== 4-Hydroxybenzoic acid ==

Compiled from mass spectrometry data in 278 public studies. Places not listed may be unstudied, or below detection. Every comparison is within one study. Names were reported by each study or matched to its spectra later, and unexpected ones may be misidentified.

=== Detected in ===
  feces (Homo sapiens) — 22 studies
  feces (Mus musculus) — 20 studies
  blood serum (Mus musculus) — 13 studies
  urine (Homo sapiens) — 10 studies
  blood serum (Homo sapiens) — 8 studies
  cecal contents (Gallus gallus) — 6 studies
  blood plasma (Homo sapiens) — 6 studies
  cecal contents (Mus musculus) — 6 studies
  colon contents (Mus musculus) — 5 studies
  leaf (Camellia sinensis) — 3 studies
  needle (Cryptomeria fortunei) — 3 studies
  cultured cells (Escherichia coli) — 3 studies
  blood plasma (Mus musculus) — 3 studies
  colon (Mus musculus) — 3 studies
  leaf (Nicotiana tabacum) — 3 studies
  cecal contents (Rattus norvegicus) — 3 studies
  blood plasma (Rattus norvegicus) — 3 studies
  feces (Bos taurus) — 2 studies
  head (Drosophila melanogaster) — 2 studies
  blood serum (Gallus gallus) — 2 studies
  saliva (Homo sapiens) — 2 studies
  shoot (Lotus japonicus) — 2 studies
  liver (Mus musculus) — 2 studies
  grain (Oryza sativa) — 2 studies
  rumen fluid (Ovis aries) — 2 studies
  feces (Rattus norvegicus) — 2 studies
  fruit (Solanum lycopersicum) — 2 studies
  feces (Sus scrofa) — 2 studies
  leaf (Triticum aestivum) — 2 studies
  cultured cells (Alexandrium pacificum) — 1 study
  seed (Amaranthus caudatus) — 1 study
  seed (Amaranthus cruentus) — 1 study
  seed (Amaranthus hypochondriacus) — 1 study
  feces (Andrias davidianus) — 1 study
  hindgut (Apis mellifera) — 1 study
  root (Arabidopsis thaliana) — 1 study
  whole plant (Arabidopsis thaliana) — 1 study
  shoot (Arabidopsis thaliana) — 1 study
  cell suspension culture (Arabidopsis thaliana) — 1 study
  seed (Arabidopsis thaliana) — 1 study
  mycelium (Aspergillus fumigatus) — 1 study
  cultured cells (Auxenochlorella pyrenoidosa) — 1 study
  whole organism (Bombyx mori) — 1 study
  liver (Bos grunniens) — 1 study
  blood serum (Bos taurus) — 1 study
  blood plasma (Bos taurus) — 1 study
  rectal contents (Bos taurus) — 1 study
  rumen fluid (Bos taurus) — 1 study
  mesophyll cells (Brassica napus) — 1 study
  leaf (Camelina sativa) — 1 study
  rumen fluid (Capra hircus) — 1 study
  rectal contents (Capra hircus) — 1 study
  blood serum (Capra hircus) — 1 study
  shoot apical meristem (Carica papaya) — 1 study
  cultured cells (Chaetoceros affinis) — 1 study
  leaf (Chimonobambusa quadrangularis) — 1 study
  cultured cells (Chlamydomonas reinhardtii) — 1 study
  plant-based burger (Cicer arietinum with Beta vulgaris with Daucus carota with Allium cepa with Allium sativum with Avena sativa with Manihot esculenta) — 1 study
  pistil (Clematis) — 1 study
  cultured cells (Comamonas testosteroni) — 1 study
  intestine (Ctenopharyngodon idella) — 1 study
  hypocotyl (Cucurbita moschata) — 1 study
  root (Cucurbita pepo) — 1 study
  hindgut (Cyprinus carpio) — 1 study
  hindgut (Cyprinus carpio with Aeromonas hydrophila) — 1 study
  mycelium (Cytospora chrysosperma) — 1 study
  larva (Danio rerio) — 1 study
  bulbil (Dioscorea polystachya) — 1 study
  floral nectar (Eriobotrya japonica) — 1 study
  honey (Eriobotrya japonica) — 1 study
  feces (Felis catus) — 1 study
  tuber (Gastrodia elata with Heyndrickxia coagulans) — 1 study
  leaf (Ginkgo biloba) — 1 study
  hypocotyl (Glycine max with Rhizoctonia solani) — 1 study
  seed (Glycine max) — 1 study
  tempeh (Glycine max with Rhizopus sp.) — 1 study
  leaf (Glycine soja) — 1 study
  root (Glycine soja) — 1 study
  bronchoalveolar lavage fluid (Homo sapiens with Mycoplasma pneumoniae) — 1 study
  vaginal secretion (Homo sapiens) — 1 study
  colostrum (Homo sapiens) — 1 study
  blood (Homo sapiens) — 1 study
  cerebrospinal fluid (Homo sapiens) — 1 study
  breast milk (Homo sapiens) — 1 study
  skin (Homo sapiens) — 1 study
  sputum (Homo sapiens) — 1 study
  oropharynx (Homo sapiens) — 1 study
  SCC13 cells (Homo sapiens) — 1 study
  ascending aorta (Homo sapiens) — 1 study
  synovial fluid (Homo sapiens) — 1 study
  cultured cells (Komagataella phaffii) — 1 study
  shoot (Lotus burttii) — 1 study
  shoot (Lotus corniculatus) — 1 study
  shoot (Lotus creticus) — 1 study
  shoot (Lotus filicaulis) — 1 study
  shoot (Lotus tenuis) — 1 study
  shoot (Lotus uliginosus) — 1 study
  bud (Lycium barbarum) — 1 study
  feces (Manis javanica with Manis pentadactyla) — 1 study
  seed (Medicago truncatula) — 1 study
  cultured cells (Mesorhizobium metallidurans) — 1 study
  cultured cells (Micromonas pusilla) — 1 study
  root (Monochasma savatieri) — 1 study
  femur (Mus musculus) — 1 study
  hepatocellular carcinoma (Mus musculus) — 1 study
  feces (Mus musculus with Limosilactobacillus fermentum) — 1 study
  colonic contents (Mus musculus) — 1 study
  gut contents (Mus musculus) — 1 study
  small intestinal content (Mus musculus) — 1 study
  urine (Mus musculus) — 1 study
  leaf (Nicotiana tabacum with Enterobacter hormaechei) — 1 study
  root (Nicotiana tabacum) — 1 study
  flower (Oldenlandia corymbosa) — 1 study
  fruit (Oldenlandia corymbosa) — 1 study
  leaf (Oldenlandia corymbosa) — 1 study
  root (Oldenlandia corymbosa) — 1 study
  stem (Oldenlandia corymbosa) — 1 study
  flower (Oldenlandia diffusa) — 1 study
  fruit (Oldenlandia diffusa) — 1 study
  leaf (Oldenlandia diffusa) — 1 study
  root (Oldenlandia diffusa) — 1 study
  stem (Oldenlandia diffusa) — 1 study
  blood plasma (Ovis aries) — 1 study
  longissimus dorsi muscle (Ovis aries) — 1 study
  fruit (Panax ginseng) — 1 study
  rhizome (Paris fargesii) — 1 study
  rhizome (Paris forrestii) — 1 study
  rhizome (Paris polyphylla) — 1 study
  rhizome (Paris polyphylla var. yunnanensis) — 1 study
  root (Peucedanum praeruptorum) — 1 study
  stem (Peucedanum praeruptorum) — 1 study
  leaf (Peucedanum praeruptorum) — 1 study
  flower (Peucedanum praeruptorum) — 1 study
  fruit (Peucedanum praeruptorum) — 1 study
  leaf (Populus deltoides) — 1 study
  phloem (Populus deltoides) — 1 study
  phloem (Populus tremula) — 1 study
  cambium (Populus tremula) — 1 study
  expanding xylem (Populus tremula) — 1 study
  mature xylem (Populus tremula) — 1 study
  xylem fibers (Populus tremula) — 1 study
  xylem ray cells (Populus tremula) — 1 study
  root (Populus tremula × Populus tremuloides) — 1 study
  root (Populus x canescens) — 1 study
  root (Populus x canescens with Paxillus involutus) — 1 study
  root (Prunus mume with Prunus persica) — 1 study
  root (Prunus mume) — 1 study
  intestinal contents (Rattus norvegicus) — 1 study
  urine (Rattus norvegicus) — 1 study
  cultured cells (Roseovarius nubinhibens) — 1 study
  intestine (Seriola dumerili) — 1 study
  tuber (Solanum tuberosum) — 1 study
  leaf (Solanum tuberosum) — 1 study
  shoot (Solanum tuberosum) — 1 study
  seed (Sorghum bicolor) — 1 study
  root (Sorghum bicolor) — 1 study
  cultured cells (Streptomyces virginiae) — 1 study
  cecal content (Sus scrofa) — 1 study
  jejunum (Sus scrofa) — 1 study
  feces (Taeniopygia guttata) — 1 study
  cultured cells (Thalassiosira pseudonana) — 1 study
  fruiting body (Tremella fuciformis) — 1 study
  grain (Triticum aestivum) — 1 study
  flower (Vitex negundo) — 1 study
  stem (Vitex negundo) — 1 study
  leaf (Vitex negundo) — 1 study
  leaf (Vitis vinifera) — 1 study
  leaf (Withania somnifera) — 1 study
  leaf (Zea mays) — 1 study
  agricultural soil (microbial community) — 1 study
  rhizosphere soil (microbial community) — 1 study
  grassland soil (microbial community) — 1 study
  compost (microbial community) — 1 study
  forest soil (microbial community) — 1 study
  soil (microbial community with Glycine max) — 1 study
  enrichment culture (microbial community) — 1 study
  hindgut (microbial community with Apis mellifera) — 1 study
  rhizosphere soil (microbial community with Solanum lycopersicum) — 1 study
  rhizosphere soil (microbial community with Solanum lycopersicum with Ralstonia solanacearum) — 1 study
  compost (microbial community with Agaricus bisporus) — 1 study
  supragingival dental plaque (microbial community with Homo sapiens) — 1 study
  stinky tofu brine (microbial community with Glycine max) — 1 study

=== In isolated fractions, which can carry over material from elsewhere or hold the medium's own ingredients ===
  cultured cells, culture medium (Acinetobacter lwoffii) — 1 study
  cultured cells, extracellular vesicles (Alicyclobacillus acidoterrestris) — 1 study
  seedling, exudate (Arabidopsis thaliana) — 1 study
  leaf surface, surface wash (Arabidopsis thaliana) — 1 study
  cultured cells, culture medium (Aspergillus fumigatus) — 1 study
  root exudates (Brassica rapa) — 1 study
  flower, culture medium (Dendrobium officinale) — 1 study
  cultured cells, outer membrane vesicles (Escherichia coli) — 1 study
  seawater, dissolved metabolites (Gorgonia ventalina) — 1 study
  root exudate (Haloxylon ammodendron) — 1 study
  fruit, extracellular vesicles (Hippophae rhamnoides) — 1 study
  Ect1/E6E7 cells, culture medium (Homo sapiens) — 1 study
  Ect1/E6E7 cells, culture medium (Homo sapiens with Acinetobacter lwoffii) — 1 study
  urine, extracellular vesicles (Homo sapiens) — 1 study
  leaf, apoplast (Hordeum vulgare) — 1 study
  leaf, apoplast (Hordeum vulgare with Xanthomonas translucens) — 1 study
  leaf surface, surface exudates (Lactuca sativa with Escherichia coli) — 1 study
  cultured cells, culture medium (Limosilactobacillus fermentum) — 1 study
  cultured cells, culture medium (Micromonas pusilla) — 1 study
  root, root exudates (Musa acuminata) — 1 study
  root exudate (Oryza sativa) — 1 study
  seawater, dissolved metabolites (Plexaura homomalla) — 1 study
  seawater, dissolved metabolites (Porites astreoides) — 1 study
  cultured cells, culture medium (Prochlorococcus marinus) — 1 study
  cultured cells, culture medium (Pseudarthrobacter oxydans) — 1 study
  seawater, dissolved metabolites (Pseudodiploria strigosa) — 1 study
  seawater, dissolved metabolites (Ramicrusta textilis) — 1 study
  seawater, dissolved metabolites (Siderastrea siderea) — 1 study
  cultured cells, culture medium (Synechococcus elongatus) — 1 study
  coral reef seawater, dissolved organic matter (microbial community) — 1 study
  coral reef seawater, dissolved fraction (microbial community) — 1 study
  seawater, dissolved metabolites (microbial community) — 1 study
  hydrothermal vent fluid, dissolved organic matter (microbial community) — 1 study

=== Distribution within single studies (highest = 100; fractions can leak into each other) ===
  Vitex negundo: stem 100, leaf 99, flower 28
  Populus tremula: cambium 100, mature xylem 78, phloem 46, expanding xylem 38

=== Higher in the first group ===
  co-housed with pet store mice (4 weeks) vs specific pathogen-free, BALB/c [blood serum of BALB/c mice]: 1.6× (n=6)
  low florfenicol vs none, both with PLA microplastics [Auxenochlorella pyrenoidosa cells from 60-day co-cultures with lake-water bacteria]: 1.6× (n=3)
  Sphingomonas paucimobilis-conditioned vs uninoculated LB medium [LB broth culture supernatant for Sphingomonas paucimobilis]: 3.8× (n=3)
  nitrogen deprivation 2 h vs 0 h [cell-wall deficient Chlamydomonas reinhardtii CC-400 cw15 cells grown in light in TAP medium]: 2.7× (n=3)
  nitrogen deprivation 12 h vs 0 h [cell-wall deficient Chlamydomonas reinhardtii CC-400 cw15 cells grown in light in TAP medium]: 2.6× (n=3)
  nitrogen deprivation 24 h vs 0 h [cell-wall deficient Chlamydomonas reinhardtii CC-400 cw15 cells grown in light in TAP medium]: 2.9× (n=3)
  stationary phase (1 d) vs exponential phase, on glucose [Escherichia coli K-12 cells grown in shake flasks]: 1.9× (n=3)
  stationary phase (3 d) vs exponential phase, on glucose [Escherichia coli K-12 cells grown in shake flasks]: 2.6× (n=3)
  12 months vs 6 months, vaginally delivered non-allergic infants [feces of human infants at risk of allergy]: 4.9× (n=39)
  bacterial colonization vs germ-free, at 9 weeks [feces of gnotobiotic C57BL/6J mice]: 10× (n=4)
  bacteria plus yeast colonization vs germ-free, at 9 weeks [feces of gnotobiotic C57BL/6J mice]: 6.9× (n=4)
  bacteria plus yeasts vs yeasts alone, at 4 weeks [feces of gnotobiotic C57BL/6J mice]: 3.9× (n=3)
  inflammatory bowel disease vs healthy controls [human feces]: 11× (n=43)
  50 vs 30 days after pollination [exocarp of developing Juglans mandshurica fruit]: 4.3× (n=3)
  70 vs 30 days after pollination [exocarp of developing Juglans mandshurica fruit]: 12× (n=3)
  90 vs 30 days after pollination [exocarp of developing Juglans mandshurica fruit]: 4.4× (n=3)
  ecotype GS2 vs ecotype GS1, both with normal potassium [leaves of wild soybean (Glycine soja) seedlings]: 1.7× (n=4)
  40 vs 20 days after topping, field site LF [leaves of field-grown Nicotiana tabacum cv. K326 plants]: 1.7× (n=3)
  esca scorched vs chlorotic leaves [leaves of field-grown Vitis vinifera 'Malvasia Fina' vines]: 2.3× (n=6)
  heat stress (39 °C, 10 h/day, 7 days) vs normal temperature, both with saline gavage [liver of 8-week-old Kunming mice]: 5.7× (n=3)
  browning-resistant Yanshanzaofeng vs browning-susceptible Yanlong, at harvest [kernels of Chinese chestnut (Castanea mollissima) nuts stored at 2 °C]: 2.2× (n=3)
  browning-resistant Yanshanzaofeng vs browning-susceptible Yanlong, after 6 months at 2 °C [kernels of Chinese chestnut (Castanea mollissima) nuts stored at 2 °C]: 3.9× (n=3)
  cultivar Hopi Red Dye vs Golden Giant [mature grains of Amaranthus cruentus]: 2× (n=3)
  30 days vs 0 days of fermentation [Changsha stinky tofu fermentation brine]: 4× (n=6)
  45 days vs 0 days of fermentation [Changsha stinky tofu fermentation brine]: 4.7× (n=6)
  60 days vs 0 days of fermentation [Changsha stinky tofu fermentation brine]: 2.9× (n=6)

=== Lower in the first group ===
  fresh PAH spike (phenanthrene, pyrene, benzo(a)pyrene; 100 d) vs unspiked soil [agricultural silty clay loam soil from a site with long-term PAH exposure, incubated 100 days in a greenhouse]: 3× (n=4)
  expansion stage (115 days) vs initiation stage (70 days) [bulbils of field-grown Tiegun yam (Dioscorea polystachya)]: 1.5× (n=6)
  pooled human serum vs RPMI medium (2 h) [cells of the clinical Escherichia coli isolate B36]: 2.8× (n=6)
  pooled human serum vs RPMI medium (2 h) [cells of the clinical Escherichia coli isolate MS14384]: 4× (n=6)
  pooled human serum vs RPMI medium (2 h) [cells of the clinical Escherichia coli isolate MS14386]: 2.6× (n=6)
  pooled human serum vs RPMI medium (2 h) [cells of the clinical Escherichia coli isolate MS14387]: 3.8× (n=5)
  alimentary small cell lymphoma vs healthy [feces of pet cats]: 4.5× (n=11)
  loquat honey vs loquat nectar [mature loquat (Eriobotrya japonica) honey made by honey bees vs floral nectar of loquat (Eriobotrya japonica)]: 4.1× (n=3)
  6 months vs 0 months of storage at 2 °C, cultivar Yanlong [kernels of Chinese chestnut (Castanea mollissima) nuts stored at 2 °C]: 2.8× (n=3)
  gradual NaCl up to 150 mM vs no added salt [shoots of Lotus uliginosus LE G27 plants]: 2.1× (n=5)
  fruiting vs vegetative stage (stem) [stems of Peucedanum praeruptorum plants]: 6.4× (n=3)

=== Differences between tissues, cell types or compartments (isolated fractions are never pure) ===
  cambium vs phloem [tangential cryosections of the stem wood-forming zone of mature Populus tremula trees]: 1.8× higher (n=5)
  flower vs leaf [Oldenlandia diffusa]: 2.2× lower (n=6)
  flower vs stem [Vitex negundo]: 3.9× lower (n=3)
  flower vs leaf [Vitex negundo]: 3.1× lower (n=3)
  fruit vs flower [Oldenlandia corymbosa]: 1.9× lower (n=6)
  fruit vs flower [Oldenlandia diffusa]: 2.5× higher (n=6)
  leaf vs root [Oldenlandia corymbosa]: 1.7× lower (n=6)
  leaf vs root [Oldenlandia diffusa]: 4.7× lower (n=6)
  mature xylem vs expanding xylem [tangential cryosections of the stem wood-forming zone of mature Populus tremula trees]: 1.7× higher (n=5)
  stem vs root [Oldenlandia diffusa]: 1.5× higher (n=6)